Primary metabolites in barley (cv. Morex) mesophyll apoplastic fluid 6 h after infiltration with Xanthomonas translucens pv. undulosa

Barley leaves were infiltrated with a suspension of Xanthomonas translucens pv. undulosa, a bacterial pathogen that colonizes the intercellular spaces of the leaf and causes water-soaked lesions and bacterial leaf streak. Six hours later, apoplastic fluid was recovered from the mesophyll by vacuum infiltration and centrifugation, with leaves pooled per sample. Polar metabolites were derivatized and profiled by gas chromatography–time-of-flight mass spectrometry.

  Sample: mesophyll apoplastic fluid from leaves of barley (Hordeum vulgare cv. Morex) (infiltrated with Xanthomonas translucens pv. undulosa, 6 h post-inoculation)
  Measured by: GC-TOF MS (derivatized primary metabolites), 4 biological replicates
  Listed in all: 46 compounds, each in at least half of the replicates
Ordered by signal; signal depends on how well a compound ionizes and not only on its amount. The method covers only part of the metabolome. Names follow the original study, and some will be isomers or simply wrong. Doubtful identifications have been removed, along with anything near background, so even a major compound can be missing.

  Fructose
  Pyroglutamic acid
  Malic acid
  Serine
  Glutamic acid
  Aspartic acid
  Glycerol
  Valine
  Lactic acid
  Citric acid
  GABA
  Isoleucine
  Glycerol 3-galactoside
  Dehydroascorbic acid
  Phosphate
  myo-Inositol
  Galactinol
  Tyrosine
  Glyceric acid
  Phenylalanine
  Quinic acid
  Xylose
  Asparagine
  Glycine
  Glutamine
  1-Kestose
  Shikimic acid
  Raffinose
  Putrescine
  Succinic acid
  Proline
  2-Oxoglutaric acid
  Lysine
  Methionine
  Tryptophan
  Threonic acid
  beta-Alanine
  Sucrose
  Maltose
  4-Hydroxybenzoic acid
  Aconitic acid
  Spermidine
  Caffeic acid
  Homoserine
  Ascorbic acid
  Ferulic acid

Fructose, pyroglutamic acid, malic acid and serine head the list, with glutamic and aspartic acids close behind, much like fluid from mock-infiltrated leaves at this early stage. Pyroglutamic acid partly arises from glutamine and glutamate during derivatization.